LPA 16:0

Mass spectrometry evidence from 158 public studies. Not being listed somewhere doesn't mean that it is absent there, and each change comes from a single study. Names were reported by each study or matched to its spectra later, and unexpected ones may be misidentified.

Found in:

- blood serum (Mus musculus): 15 studies
- feces (Mus musculus): 9 studies
- blood serum (Homo sapiens): 8 studies
- blood plasma (Homo sapiens): 7 studies
- feces (Homo sapiens): 6 studies
- liver (Mus musculus): 6 studies
- cecal contents (Mus musculus): 4 studies
- blood serum (Rattus norvegicus): 4 studies
- heart (Mus musculus): 3 studies
- intestinal contents (Mus musculus): 3 studies
- liver (Rattus norvegicus): 3 studies
- blood serum (Sus scrofa): 3 studies
- blood plasma (Bos taurus): 2 studies
- intestinal contents (Larimichthys crocea): 2 studies
- salivary gland (Aedes aegypti): 1 study
- abdomen (Apis mellifera): 1 study
- mycelium (Aspergillus fumigatus): 1 study
- taproot (Beta vulgaris): 1 study
- whole organism (Bombyx mori): 1 study
- blood serum (Bos taurus): 1 study
- feces (Bos taurus): 1 study
- rumen fluid (Bos taurus): 1 study
- copepodite (Calanus helgolandicus with Calanus finmarchicus): 1 study
- cultured cells (Candida albicans): 1 study
- lung (Canis lupus familiaris): 1 study
- lung (Canis lupus familiaris with Toxocara canis): 1 study
- rectal contents (Capra hircus): 1 study
- cultured cells (Chlorella sp.): 1 study
- plant-based burger (Cicer arietinum with Beta vulgaris with Daucus carota with Allium cepa with Allium sativum with Avena sativa with Manihot esculenta): 1 study
- CHO cells (Cricetulus griseus): 1 study
- root (Cucurbita pepo): 1 study
- hindgut (Cyprinus carpio): 1 study
- hindgut (Cyprinus carpio with Aeromonas hydrophila): 1 study
- intestinal contents (Cyprinus carpio): 1 study
- tuber (Dioscorea polystachya): 1 study
- brain (Eleutheronema tetradactylum): 1 study
- milk (Equus asinus): 1 study
- blood serum (Felis catus): 1 study
- ileal contents (Gallus gallus): 1 study
- blood serum (Gallus gallus): 1 study
- cecum (Gallus gallus): 1 study
- liver (Gallus gallus): 1 study
- HCT116 cells (Homo sapiens): 1 study
- HONE-1 cells (Homo sapiens): 1 study
- HL-60 cells (Homo sapiens): 1 study
- NCI-H2452 cells (Homo sapiens): 1 study
- diabetic foot ulcer (Homo sapiens with Staphylococcus aureus): 1 study
- NCI-H460 cells (Homo sapiens): 1 study
- HEC-1-B cells (Homo sapiens): 1 study
- breast milk (Homo sapiens): 1 study
- platelets (Homo sapiens): 1 study
- N/TERT-1 cells (Homo sapiens): 1 study
- 786-O xenograft tumor (Homo sapiens with Mus musculus): 1 study
- PANC-1 cells (Homo sapiens): 1 study
- SW1990 cells (Homo sapiens): 1 study
- cultured cells (Komagataella phaffii): 1 study
- shoot (Lavandula angustifolia): 1 study
- root (Medicago sativa): 1 study
- seed (Medicago truncatula): 1 study
- sperm (Mus musculus): 1 study
- feces (Mus musculus with Chlamydia muridarum): 1 study
- oral squamous cell carcinoma (Mus musculus): 1 study
- gastrocnemius muscle (Mus musculus): 1 study
- heart left ventricle (Mus musculus): 1 study
- group 2 innate lymphoid cells (Mus musculus): 1 study
- blood plasma (Mus musculus): 1 study
- hepatocellular carcinoma (Mus musculus): 1 study
- jejunum (Mus musculus): 1 study
- 4T1 tumor (Mus musculus): 1 study
- colon (Mus musculus): 1 study
- skin (Mus musculus): 1 study
- subcutaneous adipose tissue (Mus musculus): 1 study
- intestinal contents (Mus musculus with Escherichia coli): 1 study
- stomach (Mus musculus): 1 study
- inner ear (Mus musculus): 1 study
- NIH-3T3 cells (Mus musculus): 1 study
- brown adipose tissue (Mus musculus): 1 study
- quadriceps muscle (Mus musculus): 1 study
- megakaryocytes (Mus musculus): 1 study
- cultured cells (Mycolicibacterium smegmatis): 1 study
- leaf (Nicotiana tabacum): 1 study
- longissimus dorsi muscle (Oryctolagus cuniculus): 1 study
- seed (Oryza sativa): 1 study
- grain (Oryza sativa): 1 study
- seedling (Oryza sativa): 1 study
- colonic contents (Ovis aries): 1 study
- longissimus dorsi muscle (Ovis aries): 1 study
- milk (Ovis aries): 1 study
- root (Prunus mume with Prunus persica): 1 study
- root (Prunus mume): 1 study
- blood plasma (Rattus norvegicus): 1 study
- colon (Rattus norvegicus): 1 study
- cecal content (Rattus norvegicus): 1 study
- INS-1 cells (Rattus norvegicus): 1 study
- cultured cells (Saccharomyces cerevisiae): 1 study
- cultured cells (Salmonella enterica): 1 study
- cultured cells (Streptomyces clavuligerus): 1 study
- biceps femoris muscle (Sus scrofa): 1 study
- sausage (Sus scrofa): 1 study
- liver (Sus scrofa): 1 study
- larva (Tenebrio molitor): 1 study
- anther (Triticum aestivum with Fusarium graminearum): 1 study
- leaf (Vitis vinifera): 1 study
- cultured cells (Yarrowia lipolytica): 1 study
- fermented mung bean sour liquid (microbial community with Vigna radiata): 1 study
- pasture forage (microbial community): 1 study
- compost (microbial community with Agaricus bisporus): 1 study
- supragingival dental plaque (microbial community with Homo sapiens): 1 study

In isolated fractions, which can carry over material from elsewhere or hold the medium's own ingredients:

- duodenum, mucus (Camelus bactrianus): 1 study
- jejunum, mucus (Camelus bactrianus): 1 study
- ileum, mucus (Camelus bactrianus): 1 study

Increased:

- 12 h vs 1 h of fermentation, in mung bean sour liquid, a traditionally fermented food: 2-fold (n=6)
- 24 h vs 1 h of fermentation, in mung bean sour liquid, a traditionally fermented food: 2.1-fold (n=6)
- esca scorched leaves vs healthy vines, in leaves of field-grown Vitis vinifera 'Malvasia Fina' vines: 2.3-fold (n=6)
- esca scorched vs chlorotic leaves, in leaves of field-grown Vitis vinifera 'Malvasia Fina' vines: 2.1-fold (n=6)
- Triacsin C vs DMSO vehicle, both 7 days with thrombopoietin, in megakaryocytes from bone marrow of C57BL/6J mice: 4.5-fold (n=3)
- day 7 thrombopoietin culture vs freshly isolated day 0, in megakaryocytes from bone marrow of C57BL/6J mice: 2.6-fold (n=3)
- NF2 knockout vs control sgRNA, in human NCI-H2452 pleural mesothelioma cells: 1.6-fold (n=6)
- saline-alkali pasture vs non-saline pasture, in natural mixed forage grasses from Qinghai alpine pasture: 3.4-fold (n=6)
- 7 d drought vs well watered, cultivar Ganon 3, in roots of alfalfa (Medicago sativa) seedlings: 1.6-fold (n=6)
- 1 d rewatering after drought vs drought, cultivar Ganon 3, in roots of alfalfa (Medicago sativa) seedlings: 1.6-fold (n=6)
- 1 d rewatering after drought vs drought, cultivar WL168, in roots of alfalfa (Medicago sativa) seedlings: 1.7-fold (n=6)

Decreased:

- Fusarium graminearum co-culture 24 h vs 0 h, in anthers of Triticum aestivum plants at flowering: 4.6-fold (n=3)
- high-fat diet vs low-fat diet, in blood plasma of mice: 1.6-fold (n=7)
- carbapenem-susceptible K. pneumoniae sepsis vs culture-negative sepsis, in serum of adult sepsis patients: 3.1-fold (n=15)
- carbapenem-resistant K. pneumoniae sepsis vs culture-negative sepsis, in serum of adult sepsis patients: 2.3-fold (n=15)
- calorie restriction (fasted overnight) vs ad libitum feeding (not fasted), in blood serum of 87-week-old female C57BL/6J mice: 1.5-fold (n=8)
- antibiotic treatment vs untreated, in feces of female C57BL/6J mice: 2.5-fold (n=8)
- 12 h fasting vs ad libitum feeding, in intestinal contents of male C57BL/6J mice: 3.8-fold (n=5)
- female vs male, both XY sex chromosomes, in liver of mice: 1.7-fold (n=11)
- female vs male, both XX sex chromosomes, in liver of mice: 1.7-fold (n=10)
- JTC801 (3.5 µM, 12 h) vs untreated, in human SW1990 pancreatic cancer cells: 1.6-fold (n=6)
- 120 d storage at 12 °C vs at harvest, in taproots of greenhouse-grown sugarbeet (Beta vulgaris) plants: 2.9-fold (n=6)
- storage at 12 °C vs 5 °C, both for 120 d, in taproots of greenhouse-grown sugarbeet (Beta vulgaris) plants: 4-fold (n=6)